Leaf polar metabolites in Arabidopsis thaliana Col-0 after stepwise acclimation to 75 mM NaCl versus no salt

Soil-grown Arabidopsis thaliana Col-0 plants were irrigated with nutrient solution whose NaCl content rose in 4-day steps of 10, 25, 50 and 75 mM, beginning 8 days after imbibition. They were harvested at 24 days after imbibition, as were control plants that never received salt. Polar rosette-leaf extracts were profiled by gas chromatography with time-of-flight mass spectrometry. This is the highest salt level in the series.

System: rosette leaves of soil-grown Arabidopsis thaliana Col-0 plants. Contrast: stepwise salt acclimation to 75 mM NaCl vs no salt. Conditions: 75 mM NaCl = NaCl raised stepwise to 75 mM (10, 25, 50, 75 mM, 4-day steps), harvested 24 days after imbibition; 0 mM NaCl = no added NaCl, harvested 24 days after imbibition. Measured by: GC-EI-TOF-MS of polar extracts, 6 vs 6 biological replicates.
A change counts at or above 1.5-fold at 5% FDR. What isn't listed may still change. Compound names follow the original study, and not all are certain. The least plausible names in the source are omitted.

Of 34 compounds compared, 11 were higher and 7 lower in “75 mM NaCl” than in “0 mM NaCl”.

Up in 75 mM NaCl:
Proline: 32×; Putrescine: 8.7×; Raffinose: 4.7×; Glycine: 3.9×; Phenylalanine: 3.6×; Threonine: 3.3×; Galactinol: 2.7×; Valine: 2.6×; Spermidine: 2.2×; Sucrose: 1.9×; GABA: 1.5×.

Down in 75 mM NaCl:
Fumaric acid: 15×; Phosphate: 5.1×; Succinic acid: 4.4×; Malic acid: 2.6×; Citric acid: 2.6×; cis-Aconitic acid: 2.3×; Fructose: 1.7×.

Proline, a classic compatible solute, rises over thirtyfold. It is joined by putrescine and spermidine, the raffinose-pathway sugars galactinol and raffinose, sucrose, GABA and several amino acids. In contrast, the tricarboxylic acid cycle intermediates fumarate, succinate, malate, citrate and cis-aconitate all fall, consistent with a shift in balance from organic acids toward amino acids under salt.